**Plasma metabolites in human patients with pigment gallstones (positive-mode LC-MS)**

People with pigment gallstones, which form mostly from bilirubin salts, gave blood before laparoscopic cholecystectomy. Their plasma was analysed by untargeted reverse-phase LC-MS in positive ion mode. All donors also had chronic cholecystitis, and no healthy controls were included.

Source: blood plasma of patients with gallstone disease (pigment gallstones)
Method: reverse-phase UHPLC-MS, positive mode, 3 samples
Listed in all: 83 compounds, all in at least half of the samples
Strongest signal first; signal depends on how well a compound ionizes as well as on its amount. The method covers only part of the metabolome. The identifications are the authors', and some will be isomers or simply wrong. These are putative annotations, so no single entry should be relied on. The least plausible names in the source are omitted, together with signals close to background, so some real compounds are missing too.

{"rank": 1, "name": "Carnitine"}
{"rank": 2, "name": "SM 33:1;O2"}
{"rank": 3, "name": "Proline"}
{"rank": 4, "name": "Uric acid"}
{"rank": 5, "name": "LPE 20:4"}
{"rank": 6, "name": "Creatine"}
{"rank": 7, "name": "Caffeine"}
{"rank": 8, "name": "LPC 16:1"}
{"rank": 9, "name": "N-Acetylalanine"}
{"rank": 10, "name": "LPE 22:6"}
{"rank": 11, "name": "Glycerophosphocholine"}
{"rank": 12, "name": "CAR 18:1"}
{"rank": 13, "name": "LPE 18:0"}
{"rank": 14, "name": "LPE 18:1"}
{"rank": 15, "name": "CAR 10:0"}
{"rank": 16, "name": "Creatinine"}
{"rank": 17, "name": "Pro-Ile"}
{"rank": 18, "name": "CAR 18:2"}
{"rank": 19, "name": "LPE 16:0"}
{"rank": 20, "name": "CAR 10:1"}
{"rank": 21, "name": "LPC 20:1"}
{"rank": 22, "name": "CAR 16:0"}
{"rank": 23, "name": "Histidine"}
{"rank": 24, "name": "CAR 8:0"}
{"rank": 25, "name": "LPC 18:3"}
{"rank": 26, "name": "CAR 14:1"}
{"rank": 27, "name": "3-Carboxy-4-methyl-5-pentyl-2-furanpropanoic acid"}
{"rank": 28, "name": "LPC 14:0"}
{"rank": 29, "name": "Biliverdin"}
{"rank": 30, "name": "LPC 20:2"}
{"rank": 31, "name": "LPC 22:5"}
{"rank": 32, "name": "Hypoxanthine"}
{"rank": 33, "name": "S1P"}
{"rank": 34, "name": "Pipecolic acid"}
{"rank": 35, "name": "Oleic acid"}
{"rank": 36, "name": "LPC O-18:0"}
{"rank": 37, "name": "N1-Methyl-2-pyridone-5-carboxamide"}
{"rank": 38, "name": "LPI 20:4"}
{"rank": 39, "name": "Retinol"}
{"rank": 40, "name": "CAR 18:0"}
{"rank": 41, "name": "CAR 12:0"}
{"rank": 42, "name": "Deoxycarnitine"}
{"rank": 43, "name": "Threonine"}
{"rank": 44, "name": "LPC O-18:1"}
{"rank": 45, "name": "CAR 3:0"}
{"rank": 46, "name": "Palmitoylethanolamide"}
{"rank": 47, "name": "Palmitoleic acid"}
{"rank": 48, "name": "CAR 5:0"}
{"rank": 49, "name": "LPE P-18:0"}
{"rank": 50, "name": "CAR 12:1"}
{"rank": 51, "name": "LPE 22:5"}
{"rank": 52, "name": "Arachidonic acid"}
{"rank": 53, "name": "Ornithine"}
{"rank": 54, "name": "LPC 22:4"}
{"rank": 55, "name": "CAR 6:0"}
{"rank": 56, "name": "N6,N6,N6-Trimethyllysine"}
{"rank": 57, "name": "CAR 14:0"}
{"rank": 58, "name": "CAR 4:0"}
{"rank": 59, "name": "LPE 20:3"}
{"rank": 60, "name": "LPE P-18:1"}
{"rank": 61, "name": "1-Methylhistidine"}
{"rank": 62, "name": "3-Hydroxymyristic acid"}
{"rank": 63, "name": "CAR 4:0;OH"}
{"rank": 64, "name": "Hippuric acid"}
{"rank": 65, "name": "Oleoyl ethanolamide"}
{"rank": 66, "name": "Stearoyl ethanolamide"}
{"rank": 67, "name": "gamma-Glu-Val"}
{"rank": 68, "name": "Linoleoyl ethanolamide"}
{"rank": 69, "name": "Docosapentaenoic acid"}
{"rank": 70, "name": "LPE 20:5"}
{"rank": 71, "name": "Indole-3-propionic acid"}
{"rank": 72, "name": "Pro-Phe"}
{"rank": 73, "name": "Sphingosine"}
{"rank": 74, "name": "Kynurenic acid"}
{"rank": 75, "name": "Nonanoylcarnitine"}
{"rank": 76, "name": "Cotinine"}
{"rank": 77, "name": "Serine"}
{"rank": 78, "name": "LPE 16:1"}
{"rank": 79, "name": "4-Hydroxyhippuric acid"}
{"rank": 80, "name": "Val-Ile"}
{"rank": 81, "name": "Asp-Ile"}
{"rank": 82, "name": "MG 16:0"}
{"rank": 83, "name": "7-Methylguanine"}

Carnitine heads the list, and a broad series of acylcarnitines from short to long chains is detected, reflecting fatty acid transport into mitochondria. Caffeine and cotinine come from diet and tobacco exposure, so their levels largely reflect personal habits. Biliverdin, the precursor of bilirubin, is also detected.